## PE P-18:0_20:5

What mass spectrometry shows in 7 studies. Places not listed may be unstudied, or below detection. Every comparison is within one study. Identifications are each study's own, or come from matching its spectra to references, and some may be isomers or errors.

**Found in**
- blood plasma (Homo sapiens)  2 studies
- coelomic fluid (Azumapecten farreri)  1 study
- peripheral blood mononuclear cells (Homo sapiens)  1 study
- blood serum (Homo sapiens)  1 study
- skeletal muscle satellite cells (Ovis aries)  1 study
- abdominal subcutaneous adipose tissue (Sus scrofa)  1 study
- perivascular adipose tissue (Sus scrofa)  1 study
- bone marrow adipose tissue (Sus scrofa)  1 study
- mesenteric adipose tissue (Sus scrofa)  1 study
- epicardial adipose tissue (Sus scrofa)  1 study
- omental adipose tissue (Sus scrofa)  1 study
- subcutaneous adipose tissue (Sus scrofa)  1 study
- intermuscular adipose tissue (Sus scrofa)  1 study
- mammary adipose tissue (Sus scrofa)  1 study
- pericardial adipose tissue (Sus scrofa)  1 study
- perirenal adipose tissue (Sus scrofa)  1 study
- retroperitoneal adipose tissue (Sus scrofa)  1 study
- spleen-associated adipose tissue (Sus scrofa)  1 study